## Lipids detected by negative-ion LC-MS in Candida albicans wild-type and osh2 deletion cells

Candida albicans cells were grown in rich YPD medium to mid-log phase and exposed for one hour to the antifungal miltefosine or to a vehicle control. The strains were a wild type and a mutant lacking both copies of OSH2, a gene for an oxysterol-binding-protein homologue thought to move sterols between membranes. Lipids were extracted from the washed cells and identified by reversed-phase LC-MS/MS. This page lists the names reported across all strains and treatments together.

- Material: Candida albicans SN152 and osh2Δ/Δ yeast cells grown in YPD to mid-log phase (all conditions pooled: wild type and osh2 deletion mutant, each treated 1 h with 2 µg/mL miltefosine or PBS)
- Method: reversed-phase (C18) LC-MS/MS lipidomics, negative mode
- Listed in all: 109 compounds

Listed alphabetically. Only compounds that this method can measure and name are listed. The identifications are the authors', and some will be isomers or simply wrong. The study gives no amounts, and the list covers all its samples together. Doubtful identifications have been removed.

- Cer 18:0;O3/16:0
- Cer 18:0;O3/18:0
- Cer 18:0;O3/22:0
- Cer 18:0;O3/24:0
- Cer 18:0;O3/24:1
- Cer 18:0;O3/25:0;O
- Cer 18:0;O3/26:1
- Cer 36:0;O3
- Cer 42:1;O3
- Cer 44:0;O3
- Cer 44:0;O4
- CL 16:0_16:0_18:1_18:1
- CL 16:0_16:1_18:1_18:1
- CL 16:0_18:1_18:1_18:1
- CL 16:0_18:1_18:1_18:2
- CL 16:1_16:1_18:1_18:1
- CL 16:1_16:1_18:1_18:2
- CL 16:1_18:1_18:1_18:2
- CL 18:1_18:1_18:1_18:1
- CL 18:1_18:1_18:1_18:2
- CL 18:1_18:1_18:2_18:3
- CL 18:1_18:2_18:2_18:3
- LPA 16:0
- LPA 18:0
- LPA 18:1
- LPA 18:2
- LPC 16:0
- LPC 16:1
- LPC 18:0
- LPC 18:1
- LPC 18:2
- LPC 18:3
- LPE 16:0
- LPE 16:1
- LPE 18:0
- LPE 18:1
- LPE 18:2
- LPE 18:3
- LPG 16:0
- LPG 18:1
- LPG 18:2
- LPI 16:0
- LPI 16:1
- LPI 18:0
- LPI 18:1
- LPI 18:2
- PA 16:0_18:1
- PA 16:0_18:2
- PA 18:0_18:1
- PA 18:1_18:1
- PA 18:1_18:2
- PC 16:0_16:0
- PC 16:0_16:1
- PC 16:0_18:0
- PC 16:0_18:1
- PC 16:0_18:2
- PC 16:0_18:3
- PC 16:1_16:1
- PC 16:1_18:2
- PC 16:1_18:3
- PC 18:0_18:1
- PC 18:0_18:2
- PC 18:2_18:2
- PC 18:2_18:3
- PC 18:3_18:3
- PE 16:0_16:0
- PE 16:0_16:1
- PE 16:0_18:0
- PE 16:0_18:1
- PE 16:0_18:2
- PE 16:1_18:1
- PE 16:1_18:2
- PE 18:0_18:1
- PE 18:0_18:2
- PE 18:1_18:1
- PE 18:1_18:2
- PE 18:2_18:2
- PG 16:0_16:1
- PG 16:0_18:1
- PG 16:0_18:2
- PG 16:1_18:2
- PG 18:0_18:1
- PG 18:1_18:1
- PG 18:1_18:2
- PG 18:2_18:2
- PI 16:0_16:0
- PI 16:0_16:1
- PI 16:0_18:0
- PI 16:0_18:1
- PI 16:0_18:2
- PI 16:0_18:3
- PI 16:1_16:1
- PI 16:1_18:2
- PI 16:1_18:3
- PI 18:0_18:1
- PI 18:0_18:2
- PI 18:1_18:1
- PI 18:1_18:2
- PI 18:2_18:2
- PI 18:2_18:3
- PI 18:3_18:3
- PI 36:4
- PS 16:0_16:1
- PS 16:0_18:1
- PS 16:0_18:2
- PS 18:0_18:1
- PS 18:1_18:1
- PS 18:1_18:2
- PS 18:2_18:2

Most entries are glycerophospholipids (PC, PE, PI, PS, PG, PA, their lyso forms and cardiolipins) built from 16- and 18-carbon chains, including 18:3, which C. albicans can make. The ceramides mostly carry a trihydroxy long-chain base with acyl chains of 16 to 26 carbons, the phytoceramide type characteristic of fungi. Sterols and sterol esters, including the zymosterol forms the study reports, ionize poorly in negative mode and were detected as positive-ion adducts.